# Metabolites in Trypanosoma congolense culture medium at inoculation

Bloodstream-form Trypanosoma congolense strain IL3000, the mammalian-infective stage of a major cause of animal African trypanosomiasis, were washed and seeded at low density into a simplified experimental medium called SCM-3. The medium is a salt and HEPES-buffered base with glucose, pyruvate, cysteine, glutamine and a few other amino acids, and 10% goat serum. This sample was taken at the moment of inoculation, so it mainly reflects the starting medium before the parasites have had time to consume or release metabolites.

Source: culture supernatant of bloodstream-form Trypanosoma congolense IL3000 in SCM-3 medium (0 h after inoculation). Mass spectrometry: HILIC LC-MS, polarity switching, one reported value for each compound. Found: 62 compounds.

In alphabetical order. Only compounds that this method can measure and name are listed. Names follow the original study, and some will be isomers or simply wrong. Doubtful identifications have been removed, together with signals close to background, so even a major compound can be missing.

* 2-Hydroxyglutaric acid
* 2-Oxoglutaric acid
* 3-Hydroxybutyric acid
* ADMA
* Allantoin
* Arachidic acid
* Arachidonic acid
* Arginine
* Asparagine
* Aspartic acid
* Betaine
* CAR 2:0
* Carnitine
* Choline
* Citric acid
* Citrulline
* Creatine
* Creatinine
* Cystine
* Cytidine
* Docosahexaenoic acid
* Glucose
* Glutamic acid
* Glutamine
* Glyceric acid
* Glycerophosphocholine
* Glycine
* Guanidoacetic acid
* HEPES
* Histidine
* Hypoxanthine
* Inosine
* Leucine
* Linoleic acid
* LPC 16:0
* LPC 18:0
* LPC 18:1
* Lysine
* Malic acid
* Methionine
* Methionine sulfoxide
* Myristic acid
* N6,N6,N6-Trimethyllysine
* Ornithine
* Palmitic acid
* Palmitoleic acid
* Pantothenic acid
* PC 34:2
* PC 36:1
* PC 36:2
* Phenylalanine
* Proline
* Pyruvic acid
* SM 18:1;O2/16:0
* Stearic acid
* Sulfate
* Taurine
* Thiamine
* Threonine
* Tryptophan
* Tyrosine
* Xanthine

The detected compounds largely match the medium recipe: glucose, pyruvate, HEPES and the added amino acids such as glutamine, tryptophan, leucine, methionine and arginine, with cystine from the added cysteine. Serum-derived molecules are also present, including lysophosphatidylcholines, phosphatidylcholines, a sphingomyelin, free fatty acids up to docosahexaenoic acid, creatine, creatinine and carnitine. Many of the fatty acid annotations are putative.